Serum metabolites of LPS-treated mice on high-fat versus normal diet (negative-ion LC-MS)

Mice were fed either a high-fat diet or a normal diet and treated with LPS, and their serum was profiled by untargeted liquid chromatography-mass spectrometry in negative ion mode. A high-fat diet is known to reshape the gut flora, which changes the microbial metabolites that reach the blood. The study asks how such changes, including in the microbial metabolite deaminotyrosine, relate to chronic inflammatory pain.

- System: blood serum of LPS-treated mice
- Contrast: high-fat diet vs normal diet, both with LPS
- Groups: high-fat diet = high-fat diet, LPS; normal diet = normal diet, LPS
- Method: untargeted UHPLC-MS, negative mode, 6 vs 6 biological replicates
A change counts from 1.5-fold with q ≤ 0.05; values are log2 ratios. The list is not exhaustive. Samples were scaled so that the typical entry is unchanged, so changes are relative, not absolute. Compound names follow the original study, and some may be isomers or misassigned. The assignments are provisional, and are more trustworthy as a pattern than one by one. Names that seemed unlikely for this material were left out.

Of 66 compounds tested, 4 were higher and 13 lower in “high-fat diet” than in “normal diet”.

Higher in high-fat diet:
p-Cresol sulfate: +3.6; p-Cresol glucuronide: +3.5; Deoxycholic acid: +3.3; LPC 20:4: +0.9.

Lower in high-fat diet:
Daidzein: -6.5; 3-(3-Hydroxyphenyl)propionic acid sulfate: -5.6; Xanthosine: -3.8; 7-Ketodeoxycholic acid: -3.3; PE 16:0_18:2: -1.6; LPC 20:5: -1.5; gamma-Glu-Tyr: -1.4; Hyocholic acid: -1.4; LPE 16:0: -1.1; Glu-Val: -0.9; LPE 18:0: -0.7; LPE 18:2: -0.7; LPE P-16:0: -0.6.

The soy isoflavone daidzein is far lower on the high-fat diet, as expected if that diet lacks the plant ingredients of the normal diet. The microbial cometabolites p-cresol sulfate and p-cresol glucuronide and the secondary bile acid deoxycholic acid are higher. Some differences therefore reflect diet composition directly, not only changes in gut flora.